**4-Hydroxyphenylacetic acid sulfate**

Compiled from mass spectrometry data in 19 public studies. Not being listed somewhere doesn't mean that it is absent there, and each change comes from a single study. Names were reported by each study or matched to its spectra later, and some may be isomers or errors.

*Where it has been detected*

• blood serum (Mus musculus) [5 studies]
• blood plasma (Homo sapiens) [4 studies]
• urine (Homo sapiens) [2 studies]
• blood plasma (Mus musculus) [2 studies]
• feces (Felis catus) [1 study]
• blood serum (Homo sapiens) [1 study]
• feces (Homo sapiens) [1 study]
• feces (Mus musculus) [1 study]
• cecal contents (Mus musculus) [1 study]
• fetal serum (Mus musculus) [1 study]
• blood serum (Sus scrofa) [1 study]

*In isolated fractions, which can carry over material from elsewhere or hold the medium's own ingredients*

• urine, extracellular vesicles (Homo sapiens) [1 study]

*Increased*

• cecal transfer from exercise-trained vs sedentary donors, both with hindlimb immobilization [blood serum of adult female C57BL/6J mice]: 2.8x (n=9)
• chronic kidney disease vs healthy [human urine]: 2.2x (n=9)